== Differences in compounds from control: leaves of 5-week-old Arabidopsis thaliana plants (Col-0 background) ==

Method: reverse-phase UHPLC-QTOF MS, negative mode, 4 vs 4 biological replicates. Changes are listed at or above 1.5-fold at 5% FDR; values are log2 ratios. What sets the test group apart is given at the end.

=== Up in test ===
Metabolite	Log2 ratio
2-Hydroxypalmitic acid	+2.8
7-epi-12-Hydroxyjasmonic acid glucoside	+2.1
3-Hydroxyisovaleric acid	+1.9
(3,4,5,6-Tetrahydroxyoxan-2-yl)methyl 4-hydroxybenzoate	+1.7
Glutaric acid	+1.7
Inosine	+1.2
Threonic acid	+1.2
Jasmonic acid	+0.9
Ketoleucine	+0.8
Gluconic acid	+0.7

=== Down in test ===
Compound	Log2 ratio
Glutathione disulfide	-1.4
Neoglucobrassicin	-1.2
Aspartic acid	-0.9

What differed: P. syringae DC3000 vs mock (72 h), med18 mutant. Leaves of 5-week-old Arabidopsis plants lacking the Mediator head-module subunit MED18 were infiltrated with the virulent bacterial pathogen Pseudomonas syringae pv. tomato DC3000 or with buffer (10 mM MgCl2) as a mock treatment, then harvested 72 hours later. Mediator is a multi-subunit co-regulator that relays signals from transcription factors to RNA polymerase II, and different subunits influence different defence pathways. Metabolites were profiled by reverse-phase LC-MS in negative ion mode.

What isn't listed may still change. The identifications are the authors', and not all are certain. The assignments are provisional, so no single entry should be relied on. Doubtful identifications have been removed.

Jasmonic acid and its hydroxylated glucoside both rise after infection, alongside a 4-hydroxybenzoic acid glucose ester, while the indole glucosinolate neoglucobrassicin and oxidized glutathione fall. Infiltrated leaves contain multiplying bacteria, so some small organic acids and nucleosides may partly come from the pathogen.